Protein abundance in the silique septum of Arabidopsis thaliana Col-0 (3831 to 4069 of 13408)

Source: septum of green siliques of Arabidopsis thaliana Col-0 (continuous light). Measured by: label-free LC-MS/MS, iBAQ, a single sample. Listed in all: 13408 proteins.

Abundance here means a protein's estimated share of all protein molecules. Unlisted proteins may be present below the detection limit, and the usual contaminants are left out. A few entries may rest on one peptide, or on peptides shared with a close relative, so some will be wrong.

symbol	accession	description	share (ppm)
At4g19150	AT4G19150	Ankyrin repeat family protein	23
RABE1D	Q9LZD4	Ras-related protein RABE1d	23
PTI11	Q8H1G6	PTI1-like tyrosine-protein kinase 1	22
CCR4-1	Q8W0Z9	Carbon catabolite repressor protein 4 homolog 1	22
At2g39420	AT2G39420	Putative phospholipase	22
At5g04710	AT5G04710	aspartyl aminopeptidase	22
FHIT	F4KEV7	Bifunctional bis(5'-adenosyl)-triphosphatase/adenylylsulfatase FHIT	22
At2g36145	AT2G36145	Expressed protein	22
ABCC10	Q9LYS2	ABC transporter C family member 10	22
AOX1B	O23913	Ubiquinol oxidase 1b, mitochondrial	22
At4g08310	AT4G08310	AT4G08310 protein	22
At5g64030	Q8L7V3	Probable methyltransferase PMT26	22
AIG2C	Q9MBH1	Protein AIG2 C	22
At5g11420	Q9LYE7	BIIDXI-like protein At5g11420	22
At5g16120	AT5G16120	Serine aminopeptidase S33 domain-containing protein	22
At3g18100	AT3G18100	MYB transcription factor	22
EXPA3	O80932	Expansin-A3	22
PME52	O04953	Putative pectinesterase 52	22
SEC5A	Q8S3U9	Exocyst complex component SEC5A	22
LCR45	P82760	Defensin-like protein 75	22
CYP72A11	Q9LUC9	Cytochrome P450 72A11	22
At5g47330	AT5G47330	Uncharacterized protein	22
SKP1A	Q39255	SKP1-like protein 1A	22
At3g15800	AT3G15800	glucan endo-1,3-beta-D-glucosidase	22
At1g63310	AT1G63310	Uncharacterized protein At1g63310	22
VRN1	Q8L3W1	B3 domain-containing transcription factor VRN1	22
SBT5.6	Q9FK76	Subtilisin-like protease SBT5.6	22
TET6	Q9C7C1	Tetraspanin-6	22
TRS130	F4K0C4	Trafficking protein particle complex II-specific subunit 130 homolog	22
PPA4	Q9LFF9	Soluble inorganic pyrophosphatase 4	22
At1g36050	AT1G36050	Uncharacterized protein At1g36050	22
At1g27350	AT1G27350	At1g27330	22
MAEA	Q9M2V9	Protein MAEA homolog	22
At1g30470	AT1G30470	SIT4 phosphatase-associated family protein	22
PDIL5-3	Q9LJU2	Protein disulfide-isomerase 5-3	22
PUX8	F4JPR7	Plant UBX domain-containing protein 8	22
At4g13710	Q944R1	Probable pectate lyase 15	22
At3g28760	AT3G28760	3-dehydroquinate synthase	22
At1g59600	AT1G59600	ZCW7	22
MAP65-1	Q9FLP0	65-kDa microtubule-associated protein 1	22
At5g66050	AT5G66050	Wound-responsive family protein	22
At2g38770	AT2G38770	Uncharacterized protein At2g38770	22
VTE6	Q9SYM0	Protein VTE6, chloroplastic	22
COX1	P60620	Cytochrome c oxidase subunit 1	22
COX17-2	Q94FT1	Cytochrome c oxidase copper chaperone 2	22
BIR2	Q9LSI9	Inactive LRR receptor-like serine/threonine-protein kinase BIR2	22
At1g26300	AT1G26300	BSD domain-containing protein	22
GXM1	Q6NMK1	Glucuronoxylan 4-O-methyltransferase 1	22
SAE1B-2	AT5G50680		22
HHT1	Q94CD1	Omega-hydroxypalmitate O-feruloyl transferase	22
PGA3	P49062	Exopolygalacturonase clone GBGE184	22
At1g36730	Q9C8F1	Probable eukaryotic translation initiation factor 5-1	22
ALN	Q94AP0	Allantoinase	22
ZFP2	Q39261	Zinc finger protein 2	22
At1g69340	AT1G69340	(thale cress) hypothetical protein	22
SEC23D	Q9ZQH3	Protein transport protein SEC23 D	22
PP7	Q9FN02	Serine/threonine-protein phosphatase 7	22
MKK1	Q94A06	Mitogen-activated protein kinase kinase 1	22
VAMP727	Q9M376	Vesicle-associated membrane protein 727	22
At3g52570	AT3G52570	AT3g52570/F22O6_50	22
At4g23885	AT4G23885	Uncharacterized protein	22
LSM6A	Q9M1Z3	Sm-like protein LSM6A	22
IPI:F1	IPI:F1		22
CXE7	Q9ZQ91	Probable carboxylesterase 7	22
AL3	Q9M2B4	PHD finger protein ALFIN-LIKE 3	22
AT5G59840	AT5G59840		22
THY-1	Q05762	Bifunctional dihydrofolate reductase-thymidylate synthase 1	22
At4g30600	AT4G30600	AT4g30600/F17I23_60	22
At5g58100	AT5G58100	Transmembrane protein	22
SAMC1	Q94AG6	S-adenosylmethionine carrier 1, chloroplastic/mitochondrial	22
AGD8	Q8H100	Probable ADP-ribosylation factor GTPase-activating protein AGD8	22
SKIP	O80653	SNW/SKI-interacting protein	22
At5g24810	AT5G24810	ABC1 family protein	22
NRPB1	P18616	DNA-directed RNA polymerase II subunit RPB1	22
SPT6	A8MS85	Transcription elongation factor SPT6 homolog	22
At3g02510	AT3G02510	Regulator of chromosome condensation (RCC1) family protein	22
AT1G64370	AT1G64370		22
At4g11175	O82499	Translation initiation factor IF-1, chloroplastic	22
TFIIS	Q9ZVH8	Transcription elongation factor TFIIS	22
AT3G23700	AT3G23700		22
RH20	Q9C718	DEAD-box ATP-dependent RNA helicase 20	22
MitHPPK/DHPS	Q9SZV3	Folate synthesis bifunctional protein, mitochondrial	22
ACT11	P53496	Actin-11	22
At5g42470	AT5G42470	BRISC and BRCA1-A complex member 2	22
ULP1A	Q8GYL3	Ubiquitin-like-specific protease 1A	22
VPS11	Q9SJ40	Vacuolar protein-sorting-associated protein 11 homolog	22
WRKY1	Q9SI37	WRKY transcription factor 1	22
TATB	Q9XH75	Sec-independent protein translocase protein TATB, chloroplastic	22
At1g09490	AT1G09490	NAD-dependent epimerase/dehydratase domain-containing protein	21
SSP5	AT5G11860		21
At3g18580	AT3G18580	(thale cress) hypothetical protein	21
At5g16870	AT5G16870	peptidyl-tRNA hydrolase	21
NUP62	Q8L7F7	Nuclear pore complex protein NUP62	21
At5g24760	Q8LEB2	Alcohol dehydrogenase-like 6	21
At3g59480	Q9M1B9	Probable fructokinase-4	21
CTPA2	O23614	Carboxyl-terminal-processing peptidase 2, chloroplastic	21
KEA3	Q9M0Z3	K(+) efflux antiporter 3, chloroplastic	21
MSRA5	Q9SL43	Peptide methionine sulfoxide reductase A5	21
DWF5	Q9LDU6	7-dehydrocholesterol reductase	21
At4g08350	Q9STN3	Putative transcription elongation factor SPT5 homolog 1	21
At4g17610	AT4G17610	tRNA (guanosine(18)-2'-O)-methyltransferase TARBP1	21
TIR	Q9SSN3	Toll/interleukin-1 receptor-like protein	21
At5g59730	AT5G59730	Exocyst subunit Exo70 family protein	21
At2g20560	AT2G20560	J domain-containing protein	21
At1g14345	AT1G14345	NAD(P)-linked oxidoreductase superfamily protein	21
AT4G17140	AT4G17140		21
NUDT19	Q94A82	Nudix hydrolase 19, chloroplastic	21
DRMH1	P93017	Dormancy-associated protein homolog 1	21
EIF2A	Q9FE78	Eukaryotic translation initiation factor 2 subunit alpha	21
At3g59500	AT3G59500	Integral membrane HRF1 family protein	21
AT5G36340	AT5G36340		21
At2g02570	AT2G02570	Nucleic acid binding/RNA binding protein	21
At1g73180	AT1G73180	Eukaryotic translation initiation factor 2A	21
ATJ15	Q9ZSY2	Chaperone protein dnaJ 15	21
TMK3	Q9SIT1	Receptor-like kinase TMK3	21
At1g75510	AT1G75510	At1g75700	21
At3g19000	AT3G19000	2-oxoglutarate (2OG) and Fe(II)-dependent oxygenase superfamily protein	21
ycf3	P61843	Photosystem I assembly protein Ycf3	21
At5g28830	AT5G28830	Calcium-binding EF hand family protein	21
LIGB	Q949R4	Extradiol ring-cleavage dioxygenase	21
OVA1	Q9M2T9	Methionine--tRNA ligase, chloroplastic/mitochondrial	21
At2g02780	C0LGJ9	Probable LRR receptor-like serine/threonine-protein kinase At2g02780	21
At4g31790	O81769	Probable diphthine methyl ester synthase	21
At4g29240	AT4G29240	Cell wall hydroxyproline-rich glycoprotein	21
At2g23370	AT2G23370	Cyclin delta-3	21
AAO3	Q7G9P4	Abscisic-aldehyde oxidase	21
UGT76E11	Q9SNB1	UDP-glycosyltransferase 76E11	21
I-2	Q9LTK0	Protein phosphatase inhibitor 2	21
GSTF11	Q96324	Glutathione S-transferase F11	21
HDA19	O22446	Histone deacetylase 19	21
RABA1B	Q39222	Ras-related protein RABA1b	21
UBA2A	Q9LES2	UBP1-associated protein 2A	21
STP5	Q93Y91	Sugar transport protein 5	21
SVR3	F4K410	Putative elongation factor TypA-like SVR3, chloroplastic	21
FIP37	Q9ZSZ8	FKBP12-interacting protein of 37 kDa	21
At2g18510	AT2G18510	Splicing factor 3B subunit 4	21
ATJ13	Q39079	Chaperone protein dnaJ 13	21
ERF1-3	P35614	Eukaryotic peptide chain release factor subunit 1-3	21
At1g28540	AT1G28540	(thale cress) hypothetical protein	21
MSL1	Q8VZL4	Mechanosensitive ion channel protein 1, mitochondrial	21
SBT4.6	Q9STF7	Subtilisin-like protease SBT4.6	21
PMEI1	Q9LNF2	Pectinesterase inhibitor 1	21
SH3P1	Q9C865	SH3 domain-containing protein 1	21
TIC22L	F4J469	Protein TIC 22-like, chloroplastic	21
At5g51950	AT5G51950	Uncharacterized protein At5g51950	21
RNJ	Q84W56	Ribonuclease J	21
At4g12790	AT4G12790	GPN-loop GTPase 3	21
CTPA1	F4KHG6	Carboxyl-terminal-processing peptidase 1, chloroplastic	21
HVA22F	Q682H0	HVA22-like protein f	21
CRRSP48	AT4G20640		21
PAP17	Q9SCX8	Purple acid phosphatase 17	21
VAC14	Q9ZU97	Protein VAC14 homolog	21
AT4G02120	AT4G02120		21
NUP58	Q8RWH9	Nuclear pore complex protein NUP58	21
CKA2	Q08466	Casein kinase II subunit alpha-2	21
At3g27930	AT3G27930	Beta-galactosidase	21
UGT79B3	Q9T081	UDP-glycosyltransferase 79B3	21
PEPR1	Q9SSL9	Leucine-rich repeat receptor-like protein kinase PEPR1	21
At5g37540	AT5G37540	Peptidase A1 domain-containing protein	21
ABH1	Q9SIU2	Nuclear cap-binding protein subunit 1	21
At1g02080	AT1G02080	Uncharacterized protein At1g02080	21
NFYC2	Q8LCG7	Nuclear transcription factor Y subunit C-2	21
PME4	O80722	Pectinesterase 4	20
PP2AB2	Q39247	Serine/threonine protein phosphatase 2A 55 kDa regulatory subunit B beta isoform	20
At3g51140	AT3G51140	DnaJ (DUF3353)	20
At1g21400	Q9LPL5	2-oxoisovalerate dehydrogenase subunit alpha 1, mitochondrial	20
LPEAT1	Q8L7R3	Lysophospholipid acyltransferase LPEAT1	20
PRS3	Q93Z66	Ribose-phosphate pyrophosphokinase 3, chloroplastic	20
SCL30A	Q9LHP2	Serine/arginine-rich SC35-like splicing factor SCL30A	20
RH21	P93008	DEAD-box ATP-dependent RNA helicase 21	20
4CL4	Q9LU36	4-coumarate--CoA ligase 4	20
AT5G17070	AT5G17070		20
CKL2	Q9CAI5	Casein kinase 1-like protein 2	20
At5g01390	AT5G01390	J domain-containing protein	20
ALAAT2	Q9LDV4	Alanine aminotransferase 2, mitochondrial	20
GLO3	Q24JJ8	Peroxisomal (S)-2-hydroxyacid oxidase GLO3	20
CYP51G1	Q9SAA9	Sterol 14-demethylase	20
EIF4B1	Q9LIN5	Eukaryotic translation initiation factor 4B1	20
At2g43620	O22841	Endochitinase At2g43620	20
AT5G56020	AT5G56020		20
YLMG1-2	Q9SUE0	YlmG homolog protein 1-2, chloroplastic	20
At4g11410	AT4G11410	NAD(P)-binding Rossmann-fold superfamily protein	20
At5g66090	AT5G66090	Cell wall integrity/stress response component	20
SMD3A	Q9S7E6	Small nuclear ribonucleoprotein SmD3a	20
PDAT1	Q9FNA9	Phospholipid:diacylglycerol acyltransferase 1	20
PPRD2	Q9SI62	Polyprenal reductase 2	20
ACP3	P25702	Acyl carrier protein 3, chloroplastic	20
At5g64816	Q8L8Q8	Uncharacterized protein At5g64816	20
NAPRT1	Q8RWM2	Nicotinate phosphoribosyltransferase 1	20
AT5G57860	AT5G57860		20
FCLY	P57681	Farnesylcysteine lyase	20
PAS1	Q7DMA9	Peptidyl-prolyl cis-trans isomerase PASTICCINO1	20
KMS1	Q5XF36	Vacuole membrane protein KMS1	20
At1g48090	AT1G48090	Calcium-dependent lipid-binding family protein	20
emb1303	AT1G56200		20
TUBB8	P29516	Tubulin beta-8 chain	20
FKBP18	Q9LM71	Peptidyl-prolyl cis-trans isomerase FKBP18, chloroplastic	20
At1g80930	AT1G80930	At1g80930/F23A5_23	20
NPC3	Q9SRQ6	Non-specific phospholipase C3	20
SEC24C	Q9M081	Protein transport protein SEC24 C	20
CBSDUF1	Q67XQ0	DUF21 domain-containing protein At4g14240	20
At1g48100	Q949Z1	Polygalacturonase At1g48100	20
TTM1	Q9C9B9	Inorganic pyrophosphatase TTM1	20
At1g63010	Q2V4F9	SPX domain-containing membrane protein At1g63010	20
PER63	Q9FL16	Peroxidase 63	20
MED9	Q8RWA2	Mediator of RNA polymerase II transcription subunit 9	20
AOX1A	Q39219	Ubiquinol oxidase 1a, mitochondrial	20
At4g27740	Q2V3E2	Protein yippee-like At4g27740	20
QRT3	O49432	Polygalacturonase QRT3	20
At1g14340	AT1G14340	(thale cress) hypothetical protein	20
At4g33490	AT4G33490	Eukaryotic aspartyl protease family protein	20
AT5G42150	AT5G42150		20
CYS3	Q41906	Cysteine proteinase inhibitor 3	20
At4g32605	AT4G32605	AT4G32605 protein	20
At5g46620	AT5G46620	(thale cress) hypothetical protein	20
At5g14540	AT5G14540	AT5G14540 protein	20
RH52	Q9M2F9	DEAD-box ATP-dependent RNA helicase 52	20
FTSH3	Q84WU8	ATP-dependent zinc metalloprotease FTSH 3, mitochondrial	20
At5g23575	AT5G23575	Uncharacterized protein At5g23575	20
At2g27315	AT2G27315	Egg cell-secreted-like protein (DUF1278)	20
SCPL31	O04084	Serine carboxypeptidase-like 31	20
At1g68590	Q9SX22	Small ribosomal subunit protein cS23z	20
At1g35420	AT1G35420	Carboxymethylenebutenolidase homolog	20
PDX2	Q8LAD0	Probable pyridoxal 5'-phosphate synthase subunit PDX2	20
AUX1	Q96247	Auxin transporter protein 1	20
At2g24205	AT2G24205	ECA1 gametogenesis related family protein	20
TPS1	Q9SYM4	Alpha,alpha-trehalose-phosphate synthase [UDP-forming] 1	20
P5CSA	P54887	Delta-1-pyrroline-5-carboxylate synthase A	20
RPL10AC	P59231	Large ribosomal subunit protein uL1x	20
OS9	Q8GWH3	Protein OS-9 homolog	20
At2g43720	AT2G43720	FAM136A-like protein (DUF842)	20
AMC1	Q7XJE6	Metacaspase-1	20
rpoA	P56762	DNA-directed RNA polymerase subunit alpha	20
At5g13140	AT5G13140	Pollen Ole e 1 allergen and extensin family protein	20
ndhO	Q9S829	NAD(P)H-quinone oxidoreductase subunit O, chloroplastic	20
At3g44380	AT3G44380	Water stress and hypersensitive response domain-containing protein	20
RH3	Q8L7S8	DEAD-box ATP-dependent RNA helicase 3, chloroplastic	20
CXE1	Q9LMA7	Probable carboxylesterase 1	20
LAMP1	Q7Y228	Probable glutamate carboxypeptidase LAMP1	20